# Untargeted polar metabolites of adolescent mouse stomach (HILIC, negative ion mode)

Stomachs were collected from adolescent mice in an experiment testing whether oral gavage with the gut bacterium Alistipes putredinis affects Helicobacter pylori colonization and gastric injury. Tissue was extracted in methanol, acetonitrile and water and analysed by hydrophilic-interaction chromatography with high-resolution mass spectrometry in negative ion mode. Control, H. pylori-infected and A. putredinis-gavaged animals are pooled here to describe the stomach as a whole.

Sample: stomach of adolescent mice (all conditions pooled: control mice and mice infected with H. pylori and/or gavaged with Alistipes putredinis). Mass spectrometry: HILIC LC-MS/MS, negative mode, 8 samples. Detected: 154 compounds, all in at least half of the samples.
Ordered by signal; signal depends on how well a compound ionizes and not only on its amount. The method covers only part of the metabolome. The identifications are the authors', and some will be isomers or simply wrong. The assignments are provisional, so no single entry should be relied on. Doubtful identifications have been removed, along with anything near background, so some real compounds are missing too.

| rank | compound |
| --- | --- |
| 1 | Linoleic acid |
| 2 | Palmitic acid |
| 3 | Oleic acid |
| 4 | Cholesterol sulfate |
| 5 | FA 22:6 |
| 6 | Stearic acid |
| 7 | Lactic acid |
| 8 | Hypoxanthine |
| 9 | Xanthine |
| 10 | Adrenic acid |
| 11 | Uracil |
| 12 | alpha-Linolenic acid |
| 13 | Palmitoleic acid |
| 14 | 9-HODE |
| 15 | EPA |
| 16 | FA 20:1 |
| 17 | FA 20:2 |
| 18 | Myristic acid |
| 19 | 2-Hydroxyisocaproic acid |
| 20 | Pyruvic acid |
| 21 | Malic acid |
| 22 | Allantoin |
| 23 | Taurodeoxycholic acid |
| 24 | 12,13-DiHOME |
| 25 | PE P-16:0/22:6 |
| 26 | Phenylalanine |
| 27 | Phenyllactic acid |
| 28 | Heptadecanoic acid |
| 29 | Indoxyl sulfate |
| 30 | Pentadecanoic acid |
| 31 | 2-Hydroxy-3-methylbutyric acid |
| 32 | LPS 18:0 |
| 33 | Glutamic acid |
| 34 | myo-Inositol |
| 35 | Pyroglutamic acid |
| 36 | Butyric acid |
| 37 | Lauric acid |
| 38 | Valine |
| 39 | beta-Muricholic acid |
| 40 | Deoxycholic acid |
| 41 | PE 16:0_20:4 |
| 42 | LPE 18:2 |
| 43 | p-Cresol sulfate |
| 44 | Succinic acid |
| 45 | 3-Methyl-2-oxovaleric acid |
| 46 | 2-Methylbutyric acid |
| 47 | Leu-Val |
| 48 | Serine |
| 49 | Glycine |
| 50 | Glutathione |
| 51 | Fructose 6-phosphate |
| 52 | Pantothenic acid |
| 53 | Thymine |
| 54 | Leu-Leu |
| 55 | Capric acid |
| 56 | PE P-18:1/22:6 |
| 57 | Hydrocinnamic acid |
| 58 | PE 18:1_20:4 |
| 59 | Deoxyinosine |
| 60 | Caproic acid |
| 61 | PE 16:0_18:2 |
| 62 | N-Acetylaspartic acid |
| 63 | Creatine |
| 64 | Leu-Phe |
| 65 | PE 18:0_20:4 |
| 66 | Caprylic acid |
| 67 | Asparagine |
| 68 | 3-Methyl-2-oxobutanoic acid |
| 69 | Hexose |
| 70 | Deoxyuridine |
| 71 | Hydroxyphenyllactic acid |
| 72 | 2-Hydroxyglutaric acid |
| 73 | Arginine |
| 74 | Histidine |
| 75 | Gluconic acid |
| 76 | N6-Acetyllysine |
| 77 | 3-(3-Hydroxyphenyl)propanoic acid |
| 78 | Nicotinamide |
| 79 | Glutaric acid |
| 80 | Phe-Val |
| 81 | Val-Val |
| 82 | LPE 18:0 |
| 83 | Malonic acid |
| 84 | 2-Aminobutyric acid |
| 85 | Nicotinic acid |
| 86 | N-Acetylglucosamine 6-phosphate |
| 87 | Ribulose 5-phosphate |
| 88 | Sarcosine |
| 89 | Phe-Ala |
| 90 | Hippuric acid |
| 91 | Phenylacetylglycine |
| 92 | Glutathione disulfide |
| 93 | Oxalic acid |
| 94 | Glycerol 3-phosphate |
| 95 | Phe-Gly |
| 96 | N-Acetylalanine |
| 97 | Uric acid |
| 98 | Pseudouridine |
| 99 | Propionic acid |
| 100 | Hexanoylglycine |
| 101 | Acetylglycine |
| 102 | IMP |
| 103 | Citric acid |
| 104 | 3-Hydroxy-3-methylglutaric acid |
| 105 | Glu-Leu |
| 106 | Ile-Pro |
| 107 | 4-Hydroxyproline |
| 108 | Ala-Ser or Ser-Ala |
| 109 | cis-Aconitic acid |
| 110 | Gln-Leu |
| 111 | Pro-Ile |
| 112 | UDP-N-acetylglucosamine |
| 113 | Isovalerylglycine |
| 114 | Phe-Pro |
| 115 | Glyceric acid |
| 116 | Ala-Leu |
| 117 | Leu-Tyr |
| 118 | Cytosine |
| 119 | Fumaric acid |
| 120 | Cysteine-glutathione disulfide |
| 121 | 3-Ureidopropionic acid |
| 122 | Gln-Ala |
| 123 | Xanthosine |
| 124 | UMP |
| 125 | UDP-glucose |
| 126 | Glu-Tyr |
| 127 | LPA 16:0 |
| 128 | Gly-Val |
| 129 | ADP-ribose |
| 130 | Ala-Gly |
| 131 | Ala-His |
| 132 | Gln-Val |
| 133 | gamma-Glu-Gln |
| 134 | ADP |
| 135 | Gly-Ser |
| 136 | Threonic acid |
| 137 | 2-Aminoadipic acid |
| 138 | gamma-Glu-Glu |
| 139 | Ala-Glu |
| 140 | Ala-Phe |
| 141 | Methionine sulfoxide |
| 142 | PE 18:0_22:6 |
| 143 | Gly-Tyr |
| 144 | Gly-Phe |
| 145 | Ala-Asp |
| 146 | 4-Acetamidobutanoic acid |
| 147 | Pro-Ala |
| 148 | Deoxyguanosine |
| 149 | Ala-Ala |
| 150 | Pro-Val |
| 151 | Glu-Asp |
| 152 | Ala-Arg |
| 153 | Glu-Ser |
| 154 | Gly-Asp |

Free fatty acids lead the list, especially linoleic, palmitic and oleic acid, followed by cholesterol sulfate, docosahexaenoic acid and lactate. Purine breakdown products such as hypoxanthine and xanthine also rank high. The profile combines animals that were infected, gavaged or left untreated, so it does not describe any single condition.